Title: TG 57:2

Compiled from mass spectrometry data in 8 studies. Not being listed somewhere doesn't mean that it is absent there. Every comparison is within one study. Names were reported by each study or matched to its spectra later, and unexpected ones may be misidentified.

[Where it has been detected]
whole body (Anopheles coluzzii with Plasmodium falciparum); 1 study
young adult (Caenorhabditis elegans); 1 study
adult (Caenorhabditis elegans); 1 study
breast milk (Homo sapiens); 1 study
blood plasma (Homo sapiens); 1 study
esophageal squamous cell carcinoma cells (Homo sapiens); 1 study
monocyte-derived macrophages (Homo sapiens with Mycobacterium tuberculosis); 1 study
berry (Vitis vinifera); 1 study